**trans-Zeatin O-glucoside**

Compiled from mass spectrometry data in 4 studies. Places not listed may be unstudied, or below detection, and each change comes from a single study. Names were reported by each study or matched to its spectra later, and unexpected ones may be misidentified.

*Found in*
  root (Nicotiana tabacum); 1 study
  leaf (Polygonatum kingianum); 1 study
  shoot (Solanum tuberosum); 1 study
  leaf (Zea mays); 1 study